**Metabolites detected in human cerebrospinal fluid by negative-mode reverse-phase LC-MS**

Cerebrospinal fluid was collected by lumbar puncture from patients with Epstein-Barr virus-associated encephalitis and from control subjects with functional neurological disorders. It was analysed by untargeted reverse-phase liquid chromatography-mass spectrometry in negative ion mode. The page lists the metabolites annotated across all samples together, with no amounts.

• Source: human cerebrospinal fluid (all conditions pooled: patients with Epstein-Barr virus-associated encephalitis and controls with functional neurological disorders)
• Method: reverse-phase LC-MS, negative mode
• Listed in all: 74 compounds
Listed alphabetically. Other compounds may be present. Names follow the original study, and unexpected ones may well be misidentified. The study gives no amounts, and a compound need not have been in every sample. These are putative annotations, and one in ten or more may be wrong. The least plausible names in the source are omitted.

• 1,5-Anhydroglucitol
• 1-Methyluric acid
• 1-Methylxanthine
• 2-Aminoadipic acid
• 2-Hydroxy-3-methylbutyric acid
• 2-Hydroxybutyric acid
• 2-Hydroxyisocaproic acid
• 2-Methylbutyrylcarnitine
• 3,4-Dihydroxyphenylglycol
• 3-Hydroxy-3-methylglutaric acid
• 3-Hydroxybutyric acid
• 3-Methoxy-4-hydroxyphenylglycol sulfate
• 3-Methyl-2-oxobutanoic acid
• 4-Acetamidobutanoic acid
• 4-Hydroxybenzoic acid
• 4-Hydroxyphenyllactic acid
• 4-Pyridoxic acid
• 5'-Methylthioadenosine
• 7-Methylxanthine
• Acetylglycine
• Arabitol
• Ascorbic acid
• Azelaic acid
• cAMP
• Caprylic acid
• CAR 4:0
• Citric acid
• Cortisol
• Deoxyuridine
• Dihomo-gamma-linolenic acid
• Docosahexaenoic acid
• Docosapentaenoic acid
• EPA
• Gluconic acid
• Glutamic acid
• Glutamine
• Glyceric acid
• Guanosine
• Homovanillic acid
• Indolelactic acid
• Indoxyl sulfate
• Inositol
• Isovaleric acid
• Ketoleucine
• Kynurenine
• Lauric acid
• LPC 17:0
• LPE 16:0
• LPE 18:0
• LPE 18:1
• LPE 20:4
• LPE 22:6
• Malic acid
• Mannose
• N-Acetylalanine
• N-Acetylaspartic acid
• N-Acetylaspartylglutamic acid
• N-Acetylneuraminic acid
• N2,N2-Dimethylguanosine
• Neopterin
• Nicotinamide
• Palmitic acid
• Pantothenic acid
• Phenylacetylglutamine
• Pseudouridine
• Quinolinic acid
• Serine
• Taurine
• Theophylline
• Threonic acid
• Tryptophan
• Uric acid
• Uridine
• Xanthine

The list covers neurotransmitter-related compounds such as homovanillic acid, 3,4-dihydroxyphenylglycol, N-acetylaspartic acid and N-acetylaspartylglutamic acid, along with tryptophan metabolites including kynurenine, quinolinic acid and indolelactic acid. Caffeine breakdown products (methylxanthines, 1-methyluric acid, theophylline) and the gut-derived indoxyl sulfate and phenylacetylglutamine reflect diet and microbial metabolism rather than the brain itself. Some patients may have received antiviral treatment before sampling.